Title: DG 14:0_18:2

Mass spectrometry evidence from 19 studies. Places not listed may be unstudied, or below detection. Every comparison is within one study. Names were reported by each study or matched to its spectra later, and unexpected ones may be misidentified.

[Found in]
  blood plasma (Homo sapiens): 5 studies
  liver (Mus musculus): 2 studies
  cultured cells (Emiliania huxleyi): 1 study
  cultured cells (Emiliania huxleyi with Emiliania huxleyi virus): 1 study
  Huh7 cells (Homo sapiens): 1 study
  HEK293T cells (Homo sapiens): 1 study
  breast milk (Homo sapiens): 1 study
  blood serum (Homo sapiens): 1 study
  EO771 cells (Mus musculus): 1 study
  skin wound (Mus musculus): 1 study
  skin (Mus musculus): 1 study
  milk (Mus musculus): 1 study
  epididymal white adipose tissue (Mus musculus): 1 study
  skeletal muscle (Mus musculus): 1 study
  visceral white adipose tissue (Mus musculus): 1 study
  colon contents (Mus musculus): 1 study
  colon contents (Mus musculus with Trichinella spiralis): 1 study
  backfat (Sus scrofa): 1 study

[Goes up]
  Trichinella spiralis infection (8 dpi) vs uninfected [colon contents of male C57BL/6 mice]: 2.4-fold (n=6)
  high-fat diet vs standard diet, wild type [skeletal muscle of adult male C57BL/6J mice]: 2.9-fold (n=5)
  high-fat diet vs standard diet, NQO1 transgenic [skeletal muscle of adult male C57BL/6J mice]: 3.5-fold (n=5)
  high-fat diet vs standard diet, wild type [visceral white adipose tissue of adult male C57BL/6J mice]: 3.6-fold (n=5)
  high-fat diet vs standard diet, NQO1 transgenic [visceral white adipose tissue of adult male C57BL/6J mice]: 2.9-fold (n=5)